Volatile compounds in anogenital body odour of captive meerkats (Suricata suricatta)

Air was drawn from close to the anogenital region of captive meerkats through thermal desorption tubes packed with adsorbent polymers, then analysed by gas chromatography–mass spectrometry. The method collects airborne volatile and semi-volatile compounds without touching the animal, and is meant for studying the chemistry of scent cues such as identity, sex or group membership. Compounds that consistently appeared in blank tubes were excluded.

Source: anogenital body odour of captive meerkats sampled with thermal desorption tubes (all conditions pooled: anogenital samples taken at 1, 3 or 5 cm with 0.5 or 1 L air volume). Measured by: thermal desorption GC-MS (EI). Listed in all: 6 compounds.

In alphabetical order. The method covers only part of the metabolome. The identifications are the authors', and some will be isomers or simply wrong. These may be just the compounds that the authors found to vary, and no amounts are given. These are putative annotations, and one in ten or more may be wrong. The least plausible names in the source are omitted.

Acetaldehyde; Acetic acid; Heptanal; Hexanal; Nonanal; Palmitic acid.

Most of the named compounds are small saturated aldehydes (acetaldehyde, hexanal, heptanal, nonanal), which commonly form when fatty acids oxidise, together with acetic acid and the fatty acid palmitic acid. The animals lived in enclosures with sand, heat lamps and a fruit and insect diet, so some compounds may come partly from the surroundings rather than from the animals themselves.